Endotoxin-induced acute lung injury versus control in mouse lung, negative-mode LC-MS

Mice received endotoxin (lipopolysaccharide, LPS), a component of Gram-negative bacterial membranes that causes acute lung injury with neutrophil influx and edema, or PBS. Neither group received the probiotic Lactobacillus johnsonii; both were given PBS in its place. Whole-lung extracts were compared by untargeted LC-MS in negative ion mode.

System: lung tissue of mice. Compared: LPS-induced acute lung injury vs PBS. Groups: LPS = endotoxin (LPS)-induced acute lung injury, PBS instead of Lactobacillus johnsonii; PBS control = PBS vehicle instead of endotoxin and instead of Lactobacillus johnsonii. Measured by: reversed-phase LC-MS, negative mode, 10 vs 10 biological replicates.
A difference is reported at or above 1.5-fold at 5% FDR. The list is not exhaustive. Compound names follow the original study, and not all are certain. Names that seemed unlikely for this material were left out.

Of 88 compounds tested, 7 were higher and 7 lower in “LPS” than in “PBS control”.

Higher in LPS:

| Molecule | Fold | Same direction in |
| --- | --- | --- |
| p-Cresol sulfate | 5.7-fold | 10/10 |
| PC O-16:0_18:2 | 4-fold | 10/10 |
| 1-Methyluric acid | 2.2-fold | 9/10 |
| N-Acetylglucosamine 6-phosphate | 1.9-fold | 10/10 |
| Glutaric acid | 1.7-fold | 10/10 |
| CMP-N-glycoloylneuraminic acid | 1.5-fold | 9/10 |
| 3-Hydroxybutyric acid | 1.5-fold | 9/10 |

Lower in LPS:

| Metabolite | Fold | Same direction in |
| --- | --- | --- |
| Cytidine | 2.6-fold | 10/10 |
| CMP | 2.4-fold | 10/10 |
| PC 14:0_16:1 | 2.1-fold | 10/10 |
| Indoxyl sulfate | 1.8-fold | 9/10 |
| Uridine | 1.7-fold | 8/10 |
| LPE 16:1 | 1.6-fold | 9/10 |
| Arginine | 1.6-fold | 10/10 |

Cytidine, CMP and uridine are lower in injured lungs, and arginine also falls. p-Cresol sulfate, a gut-microbial product carried in blood, rises, while the related indoxyl sulfate falls, so circulating microbial metabolites do not move together. Injured lung gains fluid and immune cells, so part of the change may reflect altered tissue composition rather than changes within resident cells.